Title: Metabolites detected in cultured human keloid and normal skin fibroblasts (positive-mode LC-MS)

Keloids are raised, spreading scars in which dermal fibroblasts proliferate and lay down excess collagen. Radiotherapy is sometimes used to stop them recurring after excision. Primary fibroblasts from keloids and from normal skin were analysed by untargeted LC-MS, with keloid cells collected either untreated or 72 hours after 8 Gy of X-ray irradiation. This page lists the compounds named across all of these samples, without amounts.

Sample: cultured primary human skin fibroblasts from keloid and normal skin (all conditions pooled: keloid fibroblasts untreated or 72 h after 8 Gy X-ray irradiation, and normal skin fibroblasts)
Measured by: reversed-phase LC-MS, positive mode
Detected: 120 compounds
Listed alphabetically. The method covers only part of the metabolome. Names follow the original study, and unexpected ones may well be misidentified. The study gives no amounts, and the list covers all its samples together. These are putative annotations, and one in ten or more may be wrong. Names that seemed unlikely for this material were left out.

2-Methylbutyrylcarnitine
3-Phosphoglyceric acid
5'-Methylthioadenosine
Adenine
Ala-His
Ala-Ile
Ala-Phe
Ala-Pro
AMP
Arg-Leu
Arginine
Argininosuccinic acid
Asparagine
CAR 12:0
CAR 14:0
CAR 16:0
CAR 18:1
CAR 2:0
CAR 3:0
CAR 4:0
CAR 6:0
Carnitine
CDP-choline
Cer 18:1;O2/16:0
Choline
Creatine
Creatinine
Cys-Gly
Cystathionine
Cysteine-glutathione disulfide
Cystine
gamma-Glu-Leu
gamma-Glu-Phe
gamma-Glu-Val
Glutamic acid
Glutamine
Glycerophosphocholine
Glycerophosphoethanolamine
Glycine
GMP
Histidine
Ile-Arg
Ile-Asn
Ile-Gln
Ile-Glu
Ile-Gly
Ile-Ile
Ile-Leu
Ile-Lys
Ile-Met
Ile-Trp
Ile-Tyr
Ile-Val
Kynurenine
Leu-Arg
Leu-Glu
Leu-Gly
Leu-Leu
Leu-Pro
Leu-Ser
Leu-Thr
Leucine
LPC 14:0
LPC 16:0
LPC 18:0
LPC 18:1
LPC 18:2
LPC 20:4
LPC 22:4
LPE 16:0
LPE 18:1
LPE 20:4
LPE 22:4
LPE 22:5
Lys-Ala
Lys-Gly
Lys-Ile
Lys-Ser
Lysine
Met-Pro
Methionine
Methionine sulfoxide
N6-Acetyllysine
NAD+
Nicotinamide
NMN
Ornithine
PC 14:0_16:0
PC 18:0_18:2
PC 18:1_18:2
PC 34:2
PC O-16:0/18:1
PC O-16:0/20:4
PC O-16:0/22:6
PC P-16:0/20:4
PE 36:2
Phe-Ala
Phe-Pro
Phe-Val
Phosphocholine
Phosphocreatine
Phytosphingosine
Pro-Pro
Proline
Putrescine
Pyridoxal
Pyridoxine
Pyroglutamic acid
S-Adenosylhomocysteine
S-Adenosylmethionine
Serine
SM 18:1;O2/16:0
Spermidine
Sphingosine
Thiamine
Threonine
Tryptophan
Tyrosine
Uracil
Valine

The list includes a series of acylcarnitines from acetylcarnitine to CAR 18:1, which carry fatty acids into mitochondria for oxidation. Also present are the methionine-cycle metabolites S-adenosylmethionine, S-adenosylhomocysteine and 5'-methylthioadenosine, together with the polyamines putrescine and spermidine. Sphingoid bases, including sphingosine and phytosphingosine, were detected alongside many short dipeptides, and vitamins such as pyridoxine and thiamine may partly reflect uptake from the culture medium.